== Metabolites detected in pig longissimus dorsi muscle by negative-mode LC-MS ==

Samples of longissimus dorsi (loin) muscle were taken from male Shaziling pigs, an indigenous Chinese breed, after a 51-day feeding trial. The pigs ate either a basal diet or the same diet with 0.10% chlorogenic acid, a plant polyphenol found in coffee and many fruits, and both groups are pooled here. Muscle extracts were profiled by untargeted reverse-phase liquid chromatography–mass spectrometry in negative ion mode, and the page lists the compounds named across all samples.

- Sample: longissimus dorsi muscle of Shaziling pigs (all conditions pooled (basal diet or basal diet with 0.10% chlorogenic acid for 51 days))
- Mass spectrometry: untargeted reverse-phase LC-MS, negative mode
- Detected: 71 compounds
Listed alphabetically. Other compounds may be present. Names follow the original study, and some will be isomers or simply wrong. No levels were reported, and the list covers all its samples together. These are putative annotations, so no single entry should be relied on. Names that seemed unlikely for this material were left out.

- 2-Hydroxybutyric acid
- 3-Methyl-2-oxovaleric acid
- 3-Phosphoglyceric acid
- 4-Hydroxyphenyllactic acid
- Aconitic acid
- ADP
- ADP-ribose
- Ala-Ile
- Ala-Lys
- Ala-Tyr
- Anserine
- Asparagine
- Carnosine
- Citric acid
- Deoxycytidine
- Dihydroxyacetone phosphate
- gamma-Glu-Ala
- gamma-Glu-Gly
- Glu-Glu
- Gluconic acid
- Glutamic acid
- Glutamine
- Glutathione disulfide
- Gly-Val
- Glyceraldehyde 3-phosphate
- Glyceric acid
- GMP
- Guanosine
- Ile-Asp
- Ile-Pro
- Ile-Ser
- IMP
- Inosine
- Leu-Ala
- Leu-Asn
- Leu-Leu
- LPC 18:2
- LPC 20:4
- LPC O-16:0
- LPC P-16:0
- LPE 18:0
- LPE 18:1
- LPE 18:2
- LPE P-18:0
- Malic acid
- N-Acetylaspartic acid
- NAD+
- NADH
- Ophthalmic acid
- Phenylalanine
- Pyridoxal 5'-phosphate
- Ribose 1-phosphate
- S-Adenosylhomocysteine
- S-Lactoylglutathione
- Ser-Ile
- Ser-Leu
- Ser-Val
- Serine
- Taurine
- Thr-Leu
- Thr-Phe
- Threonic acid
- Tryptophan
- Tyrosine
- UMP
- Uridine
- Val-Glu
- Val-Ile
- Val-Leu
- Val-Phe
- Val-Tyr

The list includes the histidine dipeptides carnosine and anserine, which are characteristic of skeletal muscle, along with purine nucleotides and nucleosides such as IMP, inosine, GMP and guanosine. IMP builds up in meat after slaughter as ATP is broken down. Glycolytic and citric acid cycle intermediates, NAD+ and NADH, and many short dipeptides were also detected.